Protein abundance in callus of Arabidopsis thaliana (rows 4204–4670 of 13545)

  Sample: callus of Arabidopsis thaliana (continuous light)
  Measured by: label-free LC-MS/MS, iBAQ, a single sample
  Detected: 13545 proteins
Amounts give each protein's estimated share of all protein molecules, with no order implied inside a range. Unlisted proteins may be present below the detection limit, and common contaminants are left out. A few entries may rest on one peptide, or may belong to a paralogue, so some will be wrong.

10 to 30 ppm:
gene_name,protein_id,protein_name
ABCC14,Q9LZJ5,ABC transporter C family member 14
ABCG11,Q8RXN0,ABC transporter G family member 11
ABCG34,Q7PC87,ABC transporter G family member 34
ABCI8,Q9ZS97,"Iron-sulfur cluster assembly SufBD family protein ABCI8, chloroplastic"
ACA4,O22218,"Calcium-transporting ATPase 4, plasma membrane-type"
ACER,Q94IB9,Alkaline ceramidase
ACX1.2,Q9ZQP2,Putative peroxisomal acyl-coenzyme A oxidase 1.2
AHL,Q38945,"3',5'-bisphosphate nucleotidase AHL"
AHL10,O22812,AT-hook motif nuclear-localized protein 10
AIL6,Q52QU2,AP2-like ethylene-responsive transcription factor AIL6
AKR4C11,Q9M338,Aldo-keto reductase family 4 member C11
ALB4,Q9FYL3,"ALBINO3-like protein 1, chloroplastic"
ANN3,Q9SE45,Annexin D3
AP3BA,Q9M2T1,AP3-complex subunit beta-A
AP5M,Q8W0Z6,AP-5 complex subunit mu
APUM3,Q9ZW02,Pumilio homolog 3
APY2,Q9SPM5,Apyrase 2
ARD4,Q8H185,Acireductone dioxygenase 4
ARID6,C0SUW7,AT-rich interactive domain-containing protein 6
ARS1,Q9M8S7,Protein ABA AND ROS SENSITIVE 1
ASK1,P43288,Shaggy-related protein kinase alpha
At1g01170,AT1G01170,(thale cress) hypothetical protein
At1g03400,Q94A78,1-aminocyclopropane-1-carboxylate oxidase homolog 4
At1g04900,AT1G04900,Protein arginine methyltransferase NDUFAF7
At1g05150,O23052,Uncharacterized TPR repeat-containing protein At1g05150
At1g05910,F4IAE9,ATPase family AAA domain-containing protein At1g05910
At1g06260,AT1G06260,Cysteine proteinases superfamily protein
At1g06620,Q84MB3,1-aminocyclopropane-1-carboxylate oxidase homolog 1
At1g06720,AT1G06720,P-loop containing nucleoside triphosphate hydrolases superfamily protein
At1g06960,Q8H1S6,U2 small nuclear ribonucleoprotein B'' 2
At1g07470,AT1G07470,Uncharacterized protein
At1g09290,AT1G09290,Uncharacterized protein At1g09290
At1g09390,O80522,GDSL esterase/lipase At1g09390
At1g09800,AT1G09800,tRNA pseudouridine synthase
At1g10490,Q9XIK4,RNA cytidine acetyltransferase 1
At1g11820,O65399,"Glucan endo-1,3-beta-glucosidase 1"
At1g12650,AT1G12650,rRNA biogenesis protein RRP36
At1g13190,AT1G13190,F3F19.21 protein
At1g14300,AT1G14300,Protein HGH1 homolog
At1g14710,AT1G14710,(thale cress) hypothetical protein
At1g14820,AT1G14820,AT1G14820 protein
At1g14910,P94017,Putative clathrin assembly protein At1g14910
At1g15280,AT1G15280,Uncharacterized protein At1g15280
At1g18610,AT1G18610,Galactose oxidase/kelch repeat superfamily protein
At1g18700,AT1G18700,DNAJ heat shock N-terminal domain-containing protein
At1g23750,AT1G23750,F5O8.30 protein
At1g26300,AT1G26300,BSD domain-containing protein
At1g26740,AT1G26740,Large ribosomal subunit protein bL32m
At1g30910,AT1G30910,MOSC domain-containing protein
At1g31160,AT1G31160,HINT 2
At1g33610,AT1G33610,Uncharacterized protein
At1g36280,AT1G36280,Adenylosuccinate lyase
At1g42480,AT1G42480,TLR4 regulator/MIR-interacting MSAP protein
At1g43900,Q8VZN9,Probable protein phosphatase 2C 11
At1g48170,AT1G48170,Proteasome assembly chaperone
At1g51020,AT1G51020,(thale cress) hypothetical protein
At1g51580,AT1G51580,(thale cress) hypothetical protein
At1g52370,AT1G52370,Large ribosomal subunit protein uL22c
At1g53345,AT1G53345,DHHA1 domain protein
At1g56145,AT1G56145,non-specific serine/threonine protein kinase
At1g56680,AT1G56680,chitinase
At1g59600,AT1G59600,ZCW7
AT1G61980,AT1G61980,
At1g64950,AT1G64950,Cytochrome P450
At1g66070,AT1G66070,Eukaryotic translation initiation factor 3 subunit J
At1g69340,AT1G69340,(thale cress) hypothetical protein
At1g69526,AT1G69526,S-adenosyl-L-methionine-dependent methyltransferases superfamily protein
At1g71350,AT1G71350,At1g71350
At1g76200,Q8LDK3,NADH dehydrogenase [ubiquinone] 1 beta subcomplex subunit 2
At1g77060,O49290,"Carboxyvinyl-carboxyphosphonate phosphorylmutase, chloroplastic"
At1g77330,Q0WPW4,1-aminocyclopropane-1-carboxylate oxidase 5
At1g80170,Q94AJ5,Probable polygalacturonase At1g80170
At2g03430,AT2G03430,Putative ankyrin
At2g03780,AT2G03780,At2g03780
At2g06010,AT2G06010,AT2G06010 protein
At2g15860,AT2G15860,DUF7798 domain-containing protein
At2g16460,AT2G16460,Uncharacterized protein
AT2G17930,AT2G17930,
At2g19790,O82201,AP-4 complex subunit sigma
At2g19810,O82199,Zinc finger CCCH domain-containing protein 20
At2g20390,AT2G20390,Cytochrome oxidase complex assembly protein
At2g21440,AT2G21440,Expressed protein
At2g21640,AT2G21640,Marker for oxidative stress response protein
At2g23370,AT2G23370,Cyclin delta-3
At2g24440,AT2G24440,(thale cress) hypothetical protein
At2g25830,O82314,Probable transcriptional regulatory protein At2g25830
At2g25950,AT2G25950,PITH domain protein (DUF1000)
At2g27680,AT2G27680,At2g27680/F15K20.22
At2g27900,AT2G27900,AT2G27900 protein
At2g30660,Q6NMB0,Probable 3-hydroxyisobutyryl-CoA hydrolase 3
At2g31710,AT2G31710,Vacuolar ATPase assembly integral membrane protein VMA21 homolog
At2g31740,AT2G31740,S-adenosyl-L-methionine-dependent methyltransferases superfamily protein
At2g33630,AT2G33630,3-beta hydroxysteroid dehydrogenase/isomerase domain-containing protein
At2g34570,AT2G34570,Uncharacterized protein At2g34570
At2g35540,AT2G35540,J domain-containing protein
At2g36480,AT2G36480,Uncharacterized protein At2g36480
At2g38580,AT2G38580,Mitochondrial ATP synthase D chain-related protein
AT2G40316,AT2G40316,
At2g41040,Q0WPT7,"Uncharacterized methyltransferase At2g41040, chloroplastic"
AT2G42450,AT2G42450,
At2g43110,AT2G43110,At2g43110
At2g44200,AT2G44200,At2g44200/F6E13.34
At2g44710,AT2G44710,RNA-binding (RRM/RBD/RNP motifs) family protein
At2g45260,AT2G45260,Myosin-4 protein (DUF641)
At2g45330,AT2G45330,2'-phosphotransferase
AT2G45730,AT2G45730,
At2g46900,AT2G46900,AT2G46900 protein
At2g47250,O22899,Probable pre-mRNA-splicing factor ATP-dependent RNA helicase DEAH3
At3g01410,AT3G01410,"Polynucleotidyl transferase, ribonuclease H-like superfamily protein"
At3g02710,AT3G02710,ARM repeat superfamily protein
At3g02910,Q9M8T3,Putative gamma-glutamylcyclotransferase At3g02910
At3g03570,AT3G03570,(thale cress) hypothetical protein
At3g03940,AT3G03940,Putative casein kinase
At3g04500,AT3G04500,(thale cress) hypothetical protein
At3g04930,Q9CAV7,Probable transcription factor At3g04930
At3g06410,Q9SQU4,Zinc finger CCCH domain-containing protein 34
At3g07140,AT3G07140,GPI transamidase component Gpi16 subunit family protein
At3g08740,AT3G08740,Elongation factor P (EF-P) family protein
At3g08980,AT3G08980,Mitochondrial inner membrane protease subunit 2
At3g09890,AT3G09890,(thale cress) hypothetical protein
AT3G11450,AT3G11450,
At3g12640,AT3G12640,RNA binding (RRM/RBD/RNP motifs) family protein
At3g12760,AT3G12760,Defective in cullin neddylation protein
At3g13800,AT3G13800,At3g13800
At3g15590,Q9LRP6,"Pentatricopeptide repeat-containing protein At3g15590, mitochondrial"
At3g15610,AT3G15610,Serine-threonine kinase receptor-associated protein
At3g15710,AT3G15710,signal peptidase I
At3g16850,AT3G16850,Pectin lyase-like superfamily protein
At3g19010,AT3G19010,Fe2OG dioxygenase domain-containing protein
At3g19900,AT3G19900,AT3G19900 protein
At3g20800,AT3G20800,Cell differentiation protein RCD1 homolog
At3g20920,AT3G20920,Translocation protein SEC62
At3g25400,AT3G25400,dCTP pyrophosphatase 1
At3g25680,AT3G25680,SLH domain protein
At3g25840,AT3G25840,Protein kinase like protein
At3g25940,AT3G25940,DNA-directed RNA polymerase subunit
At3g26990,AT3G26990,At3g26990
At3g44150,AT3G44150,Expp1 protein
At3g47010,AT3G47010,Glycosyl hydrolase family protein
At3g49645,AT3G49645,FAD-binding protein
At3g53220,Q8LCH9,Thioredoxin-like 3-3
At3g60440,AT3G60440,Phosphoglycerate mutase family protein
At3g61260,Q9M2D8,Uncharacterized protein At3g61260
At3g61520,Q9M316,"Pentatricopeptide repeat-containing protein At3g61520, mitochondrial"
At3g62240,AT3G62240,Putative zinc-finger protein
At3g62330,AT3G62330,Zinc knuckle (CCHC-type) family protein
At3g62710,AT3G62710,Uncharacterized protein
At4g01990,Q93WC5,"Pentatricopeptide repeat-containing protein At4g01990, mitochondrial"
At4g02400,AT4G02400,U3 ribonucleoprotein (Utp) family protein
At4g06599,Q8W3M6,Ubiquitin-like domain-containing CTD phosphatase
At4g10330,AT4G10330,(thale cress) hypothetical protein
AT4G10860,AT4G10860,
At4g10970,AT4G10970,Ribosome maturation factor
At4g15010,AT4G15010,AT4G15010 protein
At4g15640,AT4G15640,Adenylyl cyclase
AT4G16200,AT4G16200,
At4g24780,Q9C5M8,Probable pectate lyase 18
At4g24880,AT4G24880,Snurportin-1
AT4G29520,AT4G29520,
At4g33400,AT4G33400,Dem-like protein
At4g33760,F4JJT9,"Aspartate--tRNA ligase, chloroplastic/mitochondrial"
At4g36960,AT4G36960,RRM domain-containing protein
At4g37090,AT4G37090,Uncharacterized protein
At4g38370,AT4G38370,Phosphoglycerate mutase family protein
At4g39860,AT4G39860,DUF4057 domain-containing protein
AT5G01430,AT5G01430,
At5g03370,AT5G03370,acylphosphatase
AT5G06260,AT5G06260,
At5g09880,AT5G09880,Splicing factor-like protein
At5g14680,AT5G14680,Adenine nucleotide alpha hydrolases-like superfamily protein
At5g14790,AT5G14790,TOG domain-containing protein
At5g15980,Q8LPF1,Small ribosomal subunit protein mS81 (rPPR8)
At5g16930,AT5G16930,AAA+ ATPase domain-containing protein
At5g17510,AT5G17510,Glutamine-rich protein
At5g18250,AT5G18250,Transmembrane protein
AT5G18790,AT5G18790,
At5g18800,Q8LGE7,NADH dehydrogenase [ubiquinone] 1 alpha subcomplex subunit 8-B
At5g19630,AT5G19630,Alpha/beta-Hydrolases superfamily protein
At5g20600,AT5G20600,AT5g20600/F7C8_190
At5g22020,AT5G22020,At5g22020
At5g22040,AT5G22040,At5g22040
At5g24460,AT5G24460,Uncharacterized protein
At5g25040,F4KIL8,Probable folate-biopterin transporter 5
At5g27450,P46086,Mevalonate kinase
At5g27990,AT5G27990,Pre-rRNA-processing protein TSR2
At5g37540,AT5G37540,Peptidase A1 domain-containing protein
AT5G38600,AT5G38600,
At5g38640,AT5G38640,Translation initiation factor eIF2B subunit delta
At5g44390,Q9FKU9,Berberine bridge enzyme-like 25
At5g46620,AT5G46620,(thale cress) hypothetical protein
At5g46780,AT5G46780,VQ domain-containing protein
At5g48370,AT5G48370,HotDog ACOT-type domain-containing protein
At5g48380,Q9ASS4,Probably inactive leucine-rich repeat receptor-like protein kinase At5g48380
At5g48680,AT5G48680,At5g48680
At5g49400,AT5G49400,(thale cress) hypothetical protein
At5g49530,AT5G49530,SIN-like family protein
At5g52410,AT5G52410,Oxidoreductase/transition metal ion-binding protein
AT5G54370,AT5G54370,
AT5G54870,AT5G54870,
At5g55110,Q9FLQ0,Stigma-specific STIG1-like protein 2
At5g55140,AT5G55140,Large ribosomal subunit protein uL30m
AT5G55210,AT5G55210,
AT5G56020,AT5G56020,
At5g56730,Q9FJT9,Zinc protease PQQL-like
At5g60590,AT5G60590,Threonylcarbamoyl-AMP synthase
At5g61330,AT5G61330,Uncharacterized protein
At5g65250,AT5G65250,Transmembrane protein
At5g66090,AT5G66090,Cell wall integrity/stress response component
ATILP1,AT1G17210,
ATJ15,Q9ZSY2,Chaperone protein dnaJ 15
ATS1,Q43307,"Glycerol-3-phosphate acyltransferase, chloroplastic"
ATXR2,Q5PP37,Histone-lysine N-methyltransferase ATXR2
B''DELTA,Q9SLI8,Probable serine/threonine protein phosphatase 2A regulatory subunit B''delta
B'GAMMA,Q8RW96,Serine/threonine protein phosphatase 2A 59 kDa regulatory subunit B' gamma isoform
BCAT2,Q9M439,"Branched-chain-amino-acid aminotransferase 2, chloroplastic"
BCDH BETA1,Q9SAV3,"2-oxoisovalerate dehydrogenase subunit beta 1, mitochondrial"
BCHC2,F4IG73,BEACH domain-containing protein C2
BETAC-AD,O81742,Beta-adaptin-like protein C
BGLU30,Q9M1C9,Beta-glucosidase 30
BGLU31,Q9FLU9,Beta-glucosidase 31
BI-1,Q9LD45,Bax inhibitor 1
BRM,Q6EVK6,ATP-dependent helicase BRM
BSK2,Q9LS26,Serine/threonine-protein kinase BSK2
CALS12,Q9ZT82,Callose synthase 12
CAMTA2,Q6NPP4,Calmodulin-binding transcription activator 2
CAND7,F4JY11,Protein CANDIDATE G-PROTEIN COUPLED RECEPTOR 7
CAS1,P38605,Cycloartenol synthase
CEP2,Q9STL4,KDEL-tailed cysteine endopeptidase CEP2
ChlADR2,Q9SQR2,"NADPH-dependent aldehyde reductase 2, chloroplastic"
CML14,Q8VZ50,Probable calcium-binding protein CML14
CNX2,Q39055,"GTP 3',8-cyclase, mitochondrial"
COG1,Q9FFF3,Conserved oligomeric Golgi complex subunit 1
COG4,Q8L838,Conserved oligomeric Golgi complex subunit 4
COG6,Q6NMI3,Conserved oligomeric Golgi complex subunit 6
COG8,Q84K25,Conserved oligomeric Golgi complex subunit 8
COR47,P31168,Dehydrin COR47
COX11,Q8GWR0,"Cytochrome c oxidase assembly protein COX11, mitochondrial"
COX15,Q9FKT8,Heme A synthase COX15
CP33,Q39061,"RNA-binding protein CP33, chloroplastic"
CPK12,Q42396,Calcium-dependent protein kinase 12
CPSF30,A9LNK9,30-kDa cleavage and polyadenylation specificity factor 30
CUV,F4K2E9,Pre-mRNA-splicing factor ATP-dependent RNA helicase DEAH7
CYCT1-5,Q9FKE6,Cyclin-T1-5
CYP21-2,Q8L8W5,Peptidyl-prolyl cis-trans isomerase CYP21-2
CYP72A11,Q9LUC9,Cytochrome P450 72A11
CYP77B1,AT1G11600,
CYSD1,Q9S6Z7,Bifunctional L-3-cyanoalanine synthase/cysteine synthase D1
CYTC-2,Q9T0G2,Cytochrome c-2
DCP2,Q8GW31,mRNA-decapping enzyme subunit 2
DEGP1,O22609,"Protease Do-like 1, chloroplastic"
DELTA-ADR,Q9C744,AP-3 complex subunit delta
DHS,Q9FI94,Deoxyhypusine synthase
ECA2,O23087,"Calcium-transporting ATPase 2, endoplasmic reticulum-type"
EIF4G,Q76E23,Eukaryotic translation initiation factor 4G
EIN2,Q9S814,Ethylene-insensitive protein 2
ELP5,F4IQJ2,Elongator complex protein 5
emb1303,AT1G56200,
ENDO4,F4JJL0,Endonuclease 4
ENODL16,Q9MAC1,Early nodulin-like protein 16
ERF114,Q9FH54,Ethylene-responsive transcription factor ERF114
EXO70A1,Q9LZD3,Exocyst complex component EXO70A1
FHY3,Q9LIE5,Protein FAR-RED ELONGATED HYPOCOTYL 3
FLOT1,Q501E6,Flotillin-like protein 1
FPA,Q8LPQ9,Flowering time control protein FPA
FPG1,O80358,Formamidopyrimidine-DNA glycosylase
FPS2,Q43315,Farnesyl pyrophosphate synthase 2
FREE1,Q9ASS2,Protein FREE1
FTSH2,O80860,"ATP-dependent zinc metalloprotease FTSH 2, chloroplastic"
GAE1,Q9M0B6,UDP-glucuronate 4-epimerase 1
GATA,Q9LI77,"Glutamyl-tRNA(Gln) amidotransferase subunit A, chloroplastic/mitochondrial"
GCP2,Q9C5H9,Gamma-tubulin complex component 2
GIP1,Q8VZS6,GBF-interacting protein 1
GK-2,Q9M682,Guanylate kinase 2
GNTI,Q9XGM8,"Alpha-1,3-mannosyl-glycoprotein 2-beta-N-acetylglucosaminyltransferase"
gpmA1,Q9LM13,"2,3-bisphosphoglycerate-dependent phosphoglycerate mutase 1"
GPP2,Q8VZP1,(DL)-glycerol-3-phosphatase 2
GSTL1,Q6NLB0,Glutathione S-transferase L1
GSTL3,Q9LZ06,Glutathione S-transferase L3
GSTU10,Q9CA57,Glutathione S-transferase U10
GSTU12,Q6NMS0,Glutathione S-transferase U12
GSTU3,Q9ZW28,Glutathione S-transferase U3
GSTU4,Q9ZW27,Glutathione S-transferase U4
HAG1,Q9AR19,Histone acetyltransferase GCN5
HINT4,Q84VV6,Bifunctional adenosine 5'-phosphosulfate phosphorylase/adenylylsulfatase HINT4
HIPP33,F4JZL7,Heavy metal-associated isoprenylated plant protein 33
HMGB10,Q9LTT3,High mobility group B protein 10
HO1,O48782,"Heme oxygenase 1, chloroplastic"
HRD3A,Q9LM25,ERAD-associated E3 ubiquitin-protein ligase component HRD3A
HST1,Q0WP44,Protein HASTY 1
IAMT1,Q9FLN8,Indole-3-acetate O-methyltransferase 1
IBR5,Q84JU4,Protein-tyrosine-phosphatase IBR5
ICS1,Q9S7H8,"Isochorismate synthase 1, chloroplastic"
IMPL1,Q94F00,"Phosphatase IMPL1, chloroplastic"
INDH,O49472,"Iron-sulfur protein required for NADH dehydrogenase, mitochondrial"
INVE,Q9FK88,"Alkaline/neutral invertase E, chloroplastic"
IYO,Q8GYU3,Transcriptional elongation regulator MINIYO
JAR1,Q9SKE2,Jasmonoyl--L-amino acid synthetase JAR1
JMJ22,Q67XX3,Arginine-specific demethylase JMJ22
LBD18,O22131,LOB domain-containing protein 18
LDL1,Q8VXV7,Lysine-specific histone demethylase 1 homolog 1
LHP1,Q946J8,Chromo domain-containing protein LHP1
LIP2,Q9SXP7,"Octanoyltransferase LIP2, mitochondrial"
LPAT1,Q8GXU8,"1-acyl-sn-glycerol-3-phosphate acyltransferase LPAT1, chloroplastic"
LRX1,O65375,Leucine-rich repeat extensin-like protein 1
LSH6,Q9LMK2,Protein LIGHT-DEPENDENT SHORT HYPOCOTYLS 6
LTPG7,Q6NLF7,Non-specific lipid transfer protein GPI-anchored 7
LYM3,Q6NPN4,LysM domain-containing GPI-anchored protein 3
MAA3,B6SFA4,Probable helicase MAGATAMA 3
MAD1,Q9LTY1,Mitotic spindle checkpoint protein MAD1
MAP1B,Q9FV52,"Methionine aminopeptidase 1B, chloroplastic"
MAP65-2,Q8LEG3,65-kDa microtubule-associated protein 2
MCTP16,Q9FJG3,Multiple C2 domain and transmembrane region protein 16
MDN1,A0A1P8AUY4,Midasin
MEB1,Q8W4P8,Membrane protein of ER body 1
MED32,Q84VW5,Mediator of RNA polymerase II transcription subunit 32
MED4,Q9LZ00,Mediator of RNA polymerase II transcription subunit 4
MED8,Q4V3C1,Mediator of RNA polymerase II transcription subunit 8
MFL1,Q9FHX2,"Protein MITOFERRINLIKE 1, chloroplastic"
MIRO2,F4J0W4,Mitochondrial Rho GTPase 2
ML5,Q8VWF5,Protein MEI2-like 5
MO1,O81815,Monooxygenase 1
MOR1,Q94FN2,Protein MOR1
MORF3,Q84JZ6,"Multiple organellar RNA editing factor 3, mitochondrial"
MPK8,Q9LM33,Mitogen-activated protein kinase 8
MPP10,Q9FJY5,M phase phosphoprotein 10
MS3,Q0WNZ5,"5-methyltetrahydropteroyltriglutamate--homocysteine methyltransferase 3, chloroplastic"
MSI5,Q9SU78,WD-40 repeat-containing protein MSI5
MSRB3,Q9M0Z6,Peptide methionine sulfoxide reductase B3
MTP1,Q9ZT63,Metal tolerance protein 1
MTR4,Q9XIF2,DExH-box ATP-dependent RNA helicase DExH9
NAGS2,B5X4Z4,"Probable amino-acid acetyltransferase NAGS2, chloroplastic"
NERD,Q9SIV5,Zinc finger CCCH domain-containing protein 19
NET4B,Q84VY2,Protein NETWORKED 4B
NFYC1,Q9SMP0,Nuclear transcription factor Y subunit C-1
NHD1,Q9LT68,Sodium/proton antiporter 1
NOB1,Q9FLL1,RNA-binding NOB1-like protein
NPC4,Q9SRQ7,Non-specific phospholipase C4
NRT3.1,Q9FGS5,High-affinity nitrate transporter 3.1
NSH3,Q8RY23,Nucleoside hydrolase 3
NSH5,F4JZJ0,Nucleoside hydrolase 5
NUDT19,Q94A82,"Nudix hydrolase 19, chloroplastic"
NUDT2,Q94B74,Nudix hydrolase 2
NUDT23,P93740,"Nudix hydrolase 23, chloroplastic"
NUDT6,Q9SJC4,Nudix hydrolase 6
NUP35,O04326,Nuclear pore complex protein NUP35
NUP88,Q9FFK6,Nuclear pore complex protein NUP88
OEP24A,Q1H5C9,"Outer envelope pore protein 24A, chloroplastic"
OPR1,Q8LAH7,12-oxophytodienoate reductase 1
ORC3,Q6E7H0,Origin of replication complex subunit 3
OVA2,Q8RXK8,"Isoleucine--tRNA ligase, chloroplastic/mitochondrial"
OVA5,Q9LJE2,"Lysine--tRNA ligase, chloroplastic/mitochondrial"
PAD2,O24616,Proteasome subunit alpha type-7-B
PAP18,Q9LJU7,Purple acid phosphatase 18
PAP4,Q9LU85,"Probable plastid-lipid-associated protein 4, chloroplastic"
PCN,Q8RXU6,WD repeat-containing protein PCN
PCO3,Q1G3U6,Plant cysteine oxidase 3
PDK,Q9SBJ1,"[Pyruvate dehydrogenase (acetyl-transferring)] kinase, mitochondrial"
PDP1,F4K4D6,PWWP domain-containing protein 1
PER63,Q9FL16,Peroxidase 63
PFD3,P57741,Prefoldin subunit 3
PFK4,Q9FKG3,"ATP-dependent 6-phosphofructokinase 4, chloroplastic"
PHIP1,Q9M3B8,Phragmoplastin interacting protein 1
PHOX4,F4JTI1,Protein PHOX4
PIP1-5,Q8LAA6,Probable aquaporin PIP1-5
PIP2-3,P30302,Aquaporin PIP2-3
PLR3,O65679,Probable pinoresinol-lariciresinol reductase 3
PMD1,Q9LXR8,Peroxisomal and mitochondrial division factor 1
PME2,Q42534,Pectinesterase 2
PME7,Q9SRX4,Probable pectinesterase/pectinesterase inhibitor 7
PNC1,Q9MA90,Peroxisomal adenine nucleotide carrier 1
POT3,Q9FE38,Potassium transporter 3
PPA3,O82793,Soluble inorganic pyrophosphatase 3
PPOX1,P55826,"Protoporphyrinogen oxidase 1, chloroplastic"
PRA1F3,Q9LIC6,PRA1 family protein F3
PRF3,Q9FE63,Profilin-3
PRMT6,Q08A71,Probable protein arginine N-methyltransferase 6
PRS2,Q42583,"Ribose-phosphate pyrophosphokinase 2, chloroplastic"
PRXIIC,Q9SRZ4,Peroxiredoxin-2C
PSP,O82796,"Phosphoserine phosphatase, chloroplastic"
PUX1,Q9LK22,Plant UBX domain-containing protein 1
PUX2,Q9ZU93,Plant UBX domain-containing protein 2
PUX3,Q9SUG6,Plant UBX domain-containing protein 3
RABD2A,P28188,Ras-related protein RABD2a
RALFL22,Q9MA62,Protein RALF-like 22
RDM4,Q8GYP3,RNA-directed DNA methylation 4
RH13,Q93Y39,DEAD-box ATP-dependent RNA helicase 13
RH16,Q9SW44,DEAD-box ATP-dependent RNA helicase 16
RH32,Q9FFT9,DEAD-box ATP-dependent RNA helicase 32
RH57,Q84TG1,DEAD-box ATP-dependent RNA helicase 57
RH9,Q9LUW6,"DEAD-box ATP-dependent RNA helicase 9, mitochondrial"
RIBA1,P47924,"Bifunctional riboflavin biosynthesis protein RIBA 1, chloroplastic"
RID2,Q9LVD0,18S rRNA (guanine-N(7))-methyltransferase RID2
RLPH2,Q9SR62,Tyrosine-protein phosphatase RLPH2
RPA3B,Q6NLG7,Replication protein A 14 kDa subunit B
rpl2-A,P56791,Large ribosomal subunit protein uL2cz/uL2cy
rps11,P56802,Small ribosomal subunit protein uS11c
RPS26A,P49206,Small ribosomal subunit protein eS26y
RS40,P92965,Serine/arginine-rich splicing factor RS40
RUS2,Q9SJX7,"Protein root UVB sensitive 2, chloroplastic"
S-ACP-DES3,Q9LF05,"Stearoyl-[acyl-carrier-protein] 9-desaturase 3, chloroplastic"
S-RBP11,Q9FFZ6,"Small RNA-binding protein 11, chloroplastic"
SAC9,Q7XZU0,Probable phosphoinositide phosphatase SAC9
SAD2,F4IRR2,Importin beta-like SAD2
SAP,Q9FKH1,Transcriptional regulator STERILE APETALA
SBT1.3,Q9FLI4,Subtilisin-like protease SBT1.3
SCPL15,Q9C7D2,Serine carboxypeptidase-like 15
SCPL42,Q9FH05,Serine carboxypeptidase-like 42
SEC23A,Q84WV4,Protein transport protein SEC23 A
SFR2,Q93Y07,"Galactolipid galactosyltransferase SFR2, chloroplastic"
SG1,Q9LS48,"protein SLOW GREEN 1, chloroplastic"
SGS3,Q9LDX1,Protein SUPPRESSOR OF GENE SILENCING 3
SHM7,Q84WV0,Serine hydroxymethyltransferase 7
SIRB,Q84JH7,"Sirohydrochlorin ferrochelatase, chloroplastic"
SNL2,Q9LFQ3,Paired amphipathic helix protein Sin3-like 2
SRK2D,Q39192,Serine/threonine-protein kinase SRK2D
SRL1,Q8RWB1,Pre-mRNA splicing factor SR-like 1
SRS2,O65517,Protein SHI RELATED SEQUENCE 2
SS3,F4IAG2,"Starch synthase 3, chloroplastic/amyloplastic"
SSL3,Q8VWF6,Protein STRICTOSIDINE SYNTHASE-LIKE 3
STIC2,O82230,"Nucleoid-associated protein At2g24020, chloroplastic"
STIPL1,Q9SHG6,Septin and tuftelin-interacting protein 1 homolog 1
STR11,Q0WWT7,"Rhodanese-like domain-containing protein 11, chloroplastic"
STY8,O22558,Serine/threonine-protein kinase STY8
SWAP1,O49570,SUPPRESSOR-OF-WHITE-APRICOT/SURP RNA-binding domain containing protein 1
SWI3A,Q8W475,SWI/SNF complex subunit SWI3A
SYNO,O48593,"Asparagine--tRNA ligase, chloroplastic/mitochondrial"
TAF4B,F4K4L7,Transcription initiation factor TFIID subunit 4b
TAF6B,F4HVA6,Transcription initiation factor TFIID subunit 6b
TBL40,Q67XC4,Protein trichome birefringence-like 40
TBP2,P28148,TATA-box-binding protein 2
TENA_E,Q9ASY9,Bifunctional TENA-E protein
TFCE,Q8GRL7,Tubulin-folding cofactor E
TGD4,Q9M903,"Protein TRIGALACTOSYLDIACYLGLYCEROL 4, chloroplastic"
TH1,Q5M731,"Thiamine biosynthetic bifunctional enzyme TH1, chloroplastic"
TH2,F4KFT7,"Bifunctional TH2 protein, mitochondrial"
TIC,Q94KE2,Protein TIME FOR COFFEE
TIC100,Q8LPR8,Protein TIC 100
TIC214,P56785,Protein TIC 214
TMK3,Q9SIT1,Receptor-like kinase TMK3
TOC33,O23680,"Translocase of chloroplast 33, chloroplastic"
TOR,Q9FR53,Serine/threonine-protein kinase TOR
TPS9,Q9LRA7,"Probable alpha,alpha-trehalose-phosphate synthase [UDP-forming] 9"
TRM10,AT5G47680,
TRN2,Q9FIQ5,Protein TORNADO 2
TRZ3,Q8VYS2,"tRNase Z TRZ3, mitochondrial"
TYRAAT2,Q9LMR3,"Arogenate dehydrogenase 2, chloroplastic"
UBP26,Q9SCJ9,Ubiquitin carboxyl-terminal hydrolase 26
UGD4,Q9FM01,UDP-glucose 6-dehydrogenase 4
UGE5,Q9SN58,UDP-glucose 4-epimerase 5
UGT79B9,Q9FN28,UDP-glycosyltransferase 79B9
UGT89A2,Q9LZD8,UDP-glycosyltransferase 89A2
UGT90A1,Q9ZVX4,UDP-glycosyltransferase 90A1
UPF3,Q9FVW4,Regulator of nonsense transcripts UPF3
UPL4,Q9LYZ7,E3 ubiquitin-protein ligase UPL4
VAC14,Q9ZU97,Protein VAC14 homolog
VHA-a1,Q8RWZ7,V-type proton ATPase subunit a1
VPS33,Q94KJ7,Vacuolar protein-sorting-associated protein 33 homolog
VPS41,P93043,Vacuolar protein sorting-associated protein 41 homolog
VPS52,Q94KD3,Vacuolar protein sorting-associated protein 52 A
WLIM2B,Q9M047,LIM domain-containing protein WLIM2b
WRKY57,Q9C983,Probable WRKY transcription factor 57
WRKY75,Q9FYA2,Probable WRKY transcription factor 75
XRCC4,Q682V0,DNA repair protein XRCC4
XTH14,Q9ZSU4,Xyloglucan endotransglucosylase/hydrolase protein 14
XTH20,Q9FI31,Xyloglucan endotransglucosylase/hydrolase protein 20
XXT5,Q9CA75,Probable xyloglucan 6-xylosyltransferase 5
ZOP1,Q7XA66,Zinc finger protein ZOP1